**Small molecules in Sphingomonas montis culture supernatant, negative-mode LC-MS**

Sphingomonas montis strain 491, a rhizosphere alphaproteobacterium linked to nitrogen uptake, was grown alone in tryptic soy broth at 27 °C for three days. Cell-free culture supernatant was extracted with methanol and acetonitrile and analysed by untargeted reverse-phase LC-MS in negative ion mode. The supernatant mixes excreted metabolites with what remains of the broth.

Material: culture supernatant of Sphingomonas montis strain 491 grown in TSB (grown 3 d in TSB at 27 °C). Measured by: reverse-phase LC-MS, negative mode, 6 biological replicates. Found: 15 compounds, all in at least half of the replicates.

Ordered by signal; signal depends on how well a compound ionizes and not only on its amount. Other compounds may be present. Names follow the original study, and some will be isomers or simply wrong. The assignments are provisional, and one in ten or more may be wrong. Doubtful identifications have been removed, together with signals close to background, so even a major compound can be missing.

2-Hydroxyisocaproic acid
Phenyllactic acid
Succinic acid
4-Hydroxyphenyllactic acid
N-Acetylleucine
N-Acetylmethionine
N-Acetylalanine
N-Acetylvaline
2-Aminoadipic acid
2-Hydroxyglutaric acid
N-Acetylglutamic acid
3-Methyl-2-oxovaleric acid
Acetylglycine
2-Oxoglutaric acid
Phenylpyruvic acid

The top of the list is led by 2-hydroxy acids that correspond to leucine (2-hydroxyisocaproic acid), phenylalanine (phenyllactic acid) and tyrosine (4-hydroxyphenyllactic acid). These products of amino acid catabolism sit alongside succinic acid and several N-acetylated amino acids. Phenylpyruvic acid, the keto acid related to phenyllactic acid, is detected at a much lower level.